**Huang Suan fermented rapeseed pods and Allium chrysanthum: metabolites at day 10 versus day 0 of fermentation**

Huang Suan is a fermented vegetable from Guizhou, China, prepared from young rapeseed (Brassica napus) pods and Allium chrysanthum with added baijiu and left to ferment spontaneously at 20 °C. Lactic acid bacteria take over the microbial community and acidify the mash, breaking down plant sugars and glycosides along the way. Here material after ten days of fermentation is compared with freshly prepared material at day 0.

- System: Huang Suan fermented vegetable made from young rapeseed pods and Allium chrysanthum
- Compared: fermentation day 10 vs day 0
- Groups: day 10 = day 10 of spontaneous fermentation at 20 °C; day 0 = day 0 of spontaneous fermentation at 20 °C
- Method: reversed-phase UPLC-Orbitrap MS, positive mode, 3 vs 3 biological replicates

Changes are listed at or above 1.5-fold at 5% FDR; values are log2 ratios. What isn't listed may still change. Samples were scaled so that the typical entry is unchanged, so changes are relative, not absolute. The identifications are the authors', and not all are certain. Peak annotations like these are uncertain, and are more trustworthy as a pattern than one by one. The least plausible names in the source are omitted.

Of 110 compounds tested, 35 were higher and 26 lower in “day 10” than in “day 0”.

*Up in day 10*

| molecule | log2 fold change | same direction in |
| --- | --- | --- |
| Tyramine | +5.9 | 3/3 |
| Val-Pro | +4.8 | 3/3 |
| Trp-Ser | +3.6 | 3/3 |
| Citrulline | +2.7 | 3/3 |
| Met-Trp | +2.7 | 3/3 |
| Ile-Gln | +2.7 | 3/3 |
| Tyr-Gly | +2.6 | 3/3 |
| Ile-Pro | +2.6 | 3/3 |
| Lys-Trp | +2.6 | 3/3 |
| Trp-Thr | +2.3 | 3/3 |
| Phenethylamine | +2.2 | 3/3 |
| Ser-Pro | +2.1 | 3/3 |
| Trp-Pro | +2.1 | 3/3 |
| Tyr-Thr | +2.1 | 3/3 |
| Methionine | +2.0 | 3/3 |
| Trp-Tyr | +2.0 | 3/3 |
| Ile-Asp | +2.0 | 3/3 |
| Kynurenine | +1.9 | 3/3 |
| Leu-Trp | +1.8 | 3/3 |
| Ile-Val | +1.8 | 3/3 |
| Ornithine | +1.6 | 3/3 |
| Ile-Thr | +1.6 | 3/3 |
| Ascorbigen | +1.5 | 3/3 |
| Ile-Arg | +1.4 | 3/3 |
| Ile-Ala | +1.2 | 3/3 |
| Trp-Ala | +1.1 | 3/3 |
| Trp-Phe | +1.1 | 3/3 |
| Serine | +1.0 | 3/3 |
| Agmatine | +1.0 | 3/3 |
| GABA | +1.0 | 3/3 |
| Lys-Ser | +1.0 | 3/3 |
| Ile-Asn | +0.9 | 3/3 |
| Trp-Leu | +0.8 | 3/3 |
| Gly-Leu | +0.8 | 3/3 |
| Val-Val | +0.7 | 3/3 |

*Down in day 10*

| molecule | log2 fold change | same direction in |
| --- | --- | --- |
| Guanosine | -8.4 | 3/3 |
| Kaempferol 3-glucosyl-(1->2)-gentiobioside | -8.0 | 3/3 |
| Cytidine | -5.2 | 3/3 |
| Adenosine | -5.0 | 3/3 |
| Sucrose | -4.6 | 3/3 |
| Tyrosine | -4.4 | 3/3 |
| Glu-Ile | -4.3 | 3/3 |
| Ser-Ile | -4.1 | 3/3 |
| Astragalin | -3.8 | 3/3 |
| 5'-Methylthioadenosine | -3.4 | 3/3 |
| Kaempferol 3-sophoroside | -3.4 | 3/3 |
| Glu-Leu | -3.2 | 3/3 |
| Adenine | -3.0 | 3/3 |
| Glutamine | -2.9 | 3/3 |
| Ser-Phe | -2.4 | 3/3 |
| Guanine | -2.0 | 3/3 |
| Ser-Val | -1.6 | 3/3 |
| Ala-Phe | -1.6 | 3/3 |
| Ala-Leu | -1.5 | 3/3 |
| Betaine | -1.2 | 3/3 |
| Lys-Ile | -1.1 | 3/3 |
| LPC 18:1 | -1.0 | 3/3 |
| Gln-Leu | -0.9 | 3/3 |
| Choline | -0.9 | 3/3 |
| Thr-Leu | -0.7 | 3/3 |
| Riboflavin | -0.6 | 3/3 |

The steepest losses are guanosine and a kaempferol triglycoside, followed by cytidine, adenosine, sucrose and tyrosine. Among the compounds that rise, tyramine leads, and phenethylamine, citrulline, ornithine, agmatine and GABA also increase, a set of amino acid–derived products typical of lactic fermentation. All names are putative annotations from an untargeted survey.